== Lipid mediators in bronchoalveolar lavage fluid of C57BL/6 mice 9 days after influenza A PR8 infection versus mock ==

Bronchoalveolar lavage fluid was taken from C57BL/6 mice 9 days after intranasal infection with 280 plaque-forming units of influenza A/Puerto Rico/8/34 (H1N1), and from PBS mock-infected mice at day 11. With this highly pathogenic strain, pro- and anti-inflammatory states overlap late in infection. The measurements cover a targeted panel of eicosanoids and related oxidized fatty acids.

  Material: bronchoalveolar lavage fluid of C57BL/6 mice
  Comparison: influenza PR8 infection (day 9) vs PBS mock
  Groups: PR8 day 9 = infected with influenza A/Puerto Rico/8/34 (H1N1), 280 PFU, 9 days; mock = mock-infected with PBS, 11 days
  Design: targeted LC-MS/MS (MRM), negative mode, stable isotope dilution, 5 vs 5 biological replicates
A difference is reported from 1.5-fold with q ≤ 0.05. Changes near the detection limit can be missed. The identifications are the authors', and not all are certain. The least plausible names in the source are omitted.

Of 62 compounds compared, 52 were higher and 2 lower in “PR8 day 9” than in “mock”.

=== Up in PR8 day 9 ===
Adrenic acid: 45×, 5/5 agree; 18-HETE: 44×, 5/5 agree; 11-HDoHE: 42×, 5/5 agree; 20-HDoHE: 25×, 5/5 agree; 17(18)-EpETE: 24×, 5/5 agree; 5,6-DHET: 23×, 5/5 agree; 9,10-EpOME: 20×, 5/5 agree; 19,20-DiHDPA: 18×, 5/5 agree; 8-HDoHE: 18×, 5/5 agree; 16-HDoHE: 15×, 5/5 agree; 18-HEPE: 14×, 5/5 agree; 4-HDoHE: 14×, 5/5 agree; 19(20)-EpDPE: 14×, 5/5 agree; 10-HDoHE: 14×, 5/5 agree; 5-HETE: 13×, 5/5 agree; 16(17)-EpDPE: 13×, 5/5 agree.
7-HDoHE: 12×, 5/5 agree; 11,12-DiHETrE: 12×, 5/5 agree; 5-HEPE: 11×, 5/5 agree; 9-HODE: 11×, 5/5 agree; 13-HDoHE: 11×, 5/5 agree; 14,15-DiHETrE: 11×, 5/5 agree; 8,9-DiHETrE: 11×, 5/5 agree; 8,9-EET: 11×, 5/5 agree; LTE4: 10×, 5/5 agree; 5-oxoETE: 9.4×, 5/5 agree; Prostaglandin J2: 9.4×, 5/5 agree; 13-HODE: 9.4×, 5/5 agree; 11,12-EET: 9.1×, 5/5 agree; 12,13-EpOME: 8.7×, 5/5 agree; 11-HETE: 7.8×, 5/5 agree; 12,13-DiHOME: 7.8×, 5/5 agree.
9,10-DiHOME: 7.8×, 5/5 agree; 13-OxoODE: 7.5×, 5/5 agree; 9-HOTrE: 7.4×, 5/5 agree; 8-HETE: 7.3×, 5/5 agree; 15-HETE: 7.2×, 5/5 agree; Arachidonic acid: 7.2×, 5/5 agree; 14,15-EET: 6.6×, 5/5 agree; 15-HETrE: 6.2×, 5/5 agree; 17-HDoHE: 5.9×, 5/5 agree; Prostaglandin E1: 5.8×, 5/5 agree; PGD2: 5×, 5/5 agree; 13,14-Dihydro-15-keto-PGE2: 4.3×, 5/5 agree; 14-HDoHE: 3.9×, 5/5 agree; 13-HOTrE: 3.8×, 5/5 agree; 12-HEPE: 3.7×, 5/5 agree; 12-HETE: 3.3×, 5/5 agree.
15-HEPE: 2.6×, 5/5 agree; 12-HHTrE: 2.4×, 5/5 agree; 15-Keto-prostaglandin E2: 2×, 5/5 agree; Prostaglandin F1alpha: 1.6×, 5/5 agree.

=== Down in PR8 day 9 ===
19-HETE: 3.1×, 5/5 agree; 20-Hydroxy-LTB4: 1.6×, 5/5 agree.

Adrenic acid, 18-HETE and 11-HDoHE show the largest increases, alongside many other DHA hydroxy products and cytochrome P450 epoxides and diols of several fatty acids. 19-HETE falls about threefold. Lungs at this stage are heavily inflamed and leaky, so plasma and infiltrating cells may contribute to what is recovered by lavage.